# Gentisic acid 5-glucoside

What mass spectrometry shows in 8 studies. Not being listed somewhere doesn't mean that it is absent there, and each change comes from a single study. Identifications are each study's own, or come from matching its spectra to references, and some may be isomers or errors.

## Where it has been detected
- urine (Homo sapiens) — 3 studies
- grain (Oryza sativa) — 2 studies
- leaf (Amaranthus caudatus) — 1 study
- seed (Amaranthus caudatus) — 1 study
- leaf (Amaranthus cruentus) — 1 study
- leaf (Amaranthus hypochondriacus) — 1 study
- leaf (Vitis vinifera) — 1 study

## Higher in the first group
- black rice varieties vs brown rice varieties — mature unmilled grains of Asian rice (Oryza sativa) varieties — 2.2x (n=4)
- cultivar Hopi Red Dye vs Golden Giant — leaves of 2-month-old greenhouse-grown Amaranthus cruentus plants — 2x (n=3)
- esca chlorotic leaves vs healthy vines — leaves of field-grown Vitis vinifera 'Malvasia Fina' vines — 1.8x (n=6)
- esca scorched leaves vs healthy vines — leaves of field-grown Vitis vinifera 'Malvasia Fina' vines — 1.5x (n=6)
- cultivar Hopi Red Dye vs Golden Giant — mature grains of Amaranthus cruentus — 5.2x (n=3)

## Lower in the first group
- ultra-processed diet vs unprocessed diet (2 weeks each, crossover) — urine (spot and 24-h) of adults in an inpatient feeding trial — 2.7x (n=20)